## Small molecules in dry seeds of Medicago truncatula Jemalong (1 to 173 of 347)

Mature, dry seeds of the model legume barrel medic (Medicago truncatula, Jemalong) were ground in pools and profiled by untargeted liquid chromatography–tandem mass spectrometry on several complementary platforms. Dry seeds are the starting point for germination. They hold stored reserves and protective compounds that help them survive desiccation and the oxidative stress of rehydration.

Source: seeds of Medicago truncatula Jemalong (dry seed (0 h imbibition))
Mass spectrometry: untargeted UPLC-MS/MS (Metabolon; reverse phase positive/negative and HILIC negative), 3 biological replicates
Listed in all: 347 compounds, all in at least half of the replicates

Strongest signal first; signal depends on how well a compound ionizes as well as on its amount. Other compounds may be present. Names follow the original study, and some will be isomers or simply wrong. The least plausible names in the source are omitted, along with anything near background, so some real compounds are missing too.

Stachydrine
Homostachydrine
Trigonelline
Betaine
Arginine
Choline
Palmitic acid
Glutamic acid
Asparagine
Citric acid
Tyrosine
Oleic acid or Vaccenic acid
Methyl glucopyranoside
13-HODE or 9-HODE
Malic acid
Malonic acid
N5-Acetylornithine
Proline
Stachyose
Adenosine
2-Oxoglutaric acid
Threonic acid
Phenylalanine
Aspartic acid
Glucose
Homoserine or Homoserine lactone
Sucrose
myo-Inositol
2-Hydroxypalmitic acid
Linoleic acid
Alanine
Guanine
Pipecolic acid
Succinic acid
GABA
DG 16:0_18:2
Leucine
Isoleucine
DG 18:2_18:3
Valine
3-Hydroxy-3-methylglutaric acid
Arachidic acid
Tryptophan
Threonine
Cytidine
MG 16:0
Glycerophosphoinositol
Methyl phosphate
Methionine
Pyroglutamic acid
Fumaric acid
Adenine
DG 16:0_18:3
Raffinose
Gluconic acid
N-Monomethylarginine
Phosphocholine
Pyroglutamine
Nicotianamine
Pantothenic acid
DG 18:2_18:2
Ribonic acid
Glycerophosphocholine
Serine
FA 18:3
Uric acid
Uridine
Glutamine
Glycine
Sulfate
Phosphate
Galactinol
Citrulline
Behenic acid
Arabonic acid or Xylonic acid
Soyasaponin I
Glycerol 3-phosphate
Galactonic acid
13-HOTrE
Lysine
gamma-Glu-Tyr
2-Hydroxyglutaric acid
Digalactosylglycerol
Fructose
1-Methyladenine
Apigenin
Gulonic acid
Methionine sulfoxide
Glycerophosphoglycerol
Nicotinic acid riboside
N-Methylproline
DG 18:1_18:2
DG 18:3_18:3
Histidine
Heptadecanoic acid
4-Guanidinobutanoic acid
Argininosuccinic acid
Capric acid
Glyceric acid
Glycerol
Erythronic acid
N6,N6,N6-Trimethyllysine
Allantoin
Nicotinic acid
Galactosylglycerol
2-Hydroxystearic acid
Oxalic acid
Mannitol or Sorbitol
DG 16:1_18:2 or DG 16:0_18:3
Guanosine
gamma-Glu-Glu
Linoleoyl ethanolamide
Sedoheptulose
FA 20:1
Caproic acid
MG 18:1
gamma-Glu-Gly
Palmitoylethanolamide
Lactic acid
DG 18:1_18:3
Ribose
alpha-Tocopherol
Oleoyl ethanolamide
2-Hydroxybehenic acid
6-Oxopiperidine-2-carboxylic acid
PC 16:0_18:2
beta-Alanine
2-Oxoarginine
Cytidine 3'-monophosphate
Pyridoxine
Cysteinylglycine disulfide
2,4-Diaminobutyric acid
PC 18:2_18:2
Cysteine-glutathione disulfide
9,10-DiHOME
12,13-DiHOME
DG 16:0_18:1
2-Hydroxymyristic acid
Cytosine
PA 18:2_18:2
4-Hydroxycinnamic acid
AMP
Xanthosine
MG 18:3
PA 16:0_18:2
NMN
Maleic acid
Thiamine
Methionine sulfone
2,3-Dihydroxy-2-methylbutanoic acid
N-Acetylproline
Hypoxanthine
N-Acetylasparagine
MG 18:2
2-Isopropylmalic acid
N-Acetylserine
DG 18:0_18:2
N-Acetylalanine
3'-UMP
Xanthine
Verbascose
N-Acetylglutamic acid
gamma-Glu-Val
Arabitol or Xylitol
LPI 16:0
N-Acetylglucosamine or N-Acetylgalactosamine
Isocitric lactone
Methylsuccinic acid
2-Hydroxyadipic acid
Methylmalonic acid
Xylose
Azelaic acid
gamma-Glu-Phe

The strongest signals come from quaternary ammonium compounds: stachydrine, homostachydrine, trigonelline and glycine betaine. These osmoprotectants are characteristic of legumes. Arginine, a nitrogen-storage amino acid in legume seeds, ranks next, and the raffinose-family oligosaccharides stachyose, raffinose and verbascose are also detected; intensities in untargeted data also reflect how well each compound ionizes, so the ranking is only approximate.